Effect of ampicillin on colonic content metabolites in DHA-fed mice

Mice fed docosahexaenoic acid (DHA) received ampicillin, a broad-spectrum beta-lactam antibiotic, and were compared with mice fed DHA alone. Colonic contents were profiled by untargeted LC-MS to find luminal metabolites that depend on ampicillin-sensitive gut bacteria.

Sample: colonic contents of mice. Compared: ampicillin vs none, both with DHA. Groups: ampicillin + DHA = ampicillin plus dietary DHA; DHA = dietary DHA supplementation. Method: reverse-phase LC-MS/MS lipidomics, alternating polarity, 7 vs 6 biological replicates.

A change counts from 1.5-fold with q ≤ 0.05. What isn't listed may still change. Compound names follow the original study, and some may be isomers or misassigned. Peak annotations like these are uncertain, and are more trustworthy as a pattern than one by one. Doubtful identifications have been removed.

Of 39 compounds compared, 3 were higher and 8 lower in “ampicillin + DHA” than in “DHA”.

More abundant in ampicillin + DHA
Molecule	Factor	Consistent replicates	q
Daidzein	24-fold	7/7	6e-10
Genistein	6.3-fold	7/7	2e-05
Palmitic acid	1.5-fold	7/7	0.02

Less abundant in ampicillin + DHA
Molecule	Factor	Consistent replicates	q
Deoxycholic acid	85-fold	7/7	6e-10
Adrenic acid	25-fold	7/7	2e-06
Adenine	6-fold	7/7	0.003
3-Hydroxyphenylpropanoic acid	5.3-fold	7/7	5e-05
Deoxyadenosine	4.8-fold	7/7	0.0009
Indole-3-carboxaldehyde	2.2-fold	7/7	0.009
Uracil	1.9-fold	7/7	0.03
Stearoyl ethanolamide	1.9-fold	7/7	0.02

Deoxycholic acid, a secondary bile acid made by gut bacteria, falls about 85-fold. Daidzein and genistein, soy isoflavones that bacteria normally degrade, rise. Adenine, deoxyadenosine and uracil also decrease.